Title: Polar metabolites in mature milk of Saanen goats (Capra hircus)

Saanen is a high-yielding Swiss dairy goat breed. Milk was collected at a Liaoning dairy goat farm at least two weeks after kidding and kept frozen. Cold methanol, acetonitrile and water removed proteins and some lipids, and the polar extract was analysed by HILIC and positive-ion electrospray mass spectrometry.

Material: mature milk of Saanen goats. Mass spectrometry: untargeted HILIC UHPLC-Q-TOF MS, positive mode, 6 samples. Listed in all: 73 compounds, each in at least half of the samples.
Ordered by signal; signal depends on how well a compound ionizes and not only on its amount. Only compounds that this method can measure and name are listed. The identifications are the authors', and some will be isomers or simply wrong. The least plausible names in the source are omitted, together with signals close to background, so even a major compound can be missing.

Carnitine; Betaine; Glycerophosphocholine; CAR 2:0; Creatinine; Creatine; Lactose; Isobutyrylcarnitine; CAR 3:0; Pantothenic acid.
PC 16:0_18:2; N-Methylhistidine; Adenosine; Nicotinamide; AMP; Glutamine; Glutamic acid; Arginine; Citrulline; Hippuric acid.
GMP; PC 18:1_18:1; Histidine; UDP-N-acetylglucosamine; GDP; SM 34:1;O2; Riboflavin; 1-Methyladenosine; N6,N6,N6-Trimethyllysine; 3-Hydroxyisovalerylcarnitine.
PC 14:0_16:0; LNFP III; CAR 4:0; PE 16:0_18:2; 3-Hydroxybutyrylcarnitine; LPC 16:0; GDP-mannose; NAD+; Glycerophosphoethanolamine; PC 18:0_18:1.
Tyrosine; Phenylalanine; Urocanic acid; Thiamine; Asparagine; Threonine; LPC 18:1; 5'-Methylthioadenosine; LPC 18:0; ADMA.
SM 18:1;O2/18:1; CDP-choline; Nicotinic acid; CAR 14:0; Tryptophan; Methionine; Thiamine monophosphate; DG 18:1_18:2; Pyridoxal; Guanine.
myo-Inositol; DG 18:0_18:2; CAR 8:0; SM 18:1;O2/18:0; Glucose 1-phosphate; Pro-Pro; Glycerol 3-phosphate; Pro-Hyp; CAR 12:0; Cer 18:1;O2/16:0.
PS 18:0_18:1; SM 18:1;O2/22:0; SM 18:1;O2/24:0.

The list is led by carnitine, betaine and glycerophosphocholine, all compounds that respond strongly in positive electrospray.